4-CDP-2-C-methyl-D-erythritol 2-phosphate

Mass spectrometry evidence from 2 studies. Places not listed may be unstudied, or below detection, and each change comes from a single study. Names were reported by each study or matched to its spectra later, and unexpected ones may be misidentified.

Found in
* cultured cells (Escherichia coli) [1 study]
* leaf (Solanum habrochaites) [1 study]
* glandular trichome (Solanum habrochaites) [1 study]
* leaf (Solanum lycopersicum) [1 study]
* glandular trichome (Solanum lycopersicum) [1 study]

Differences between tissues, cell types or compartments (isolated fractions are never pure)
* glandular trichomes vs leaves, S. habrochaites LA1777 [Solanum habrochaites]: 2.8x higher (n=3)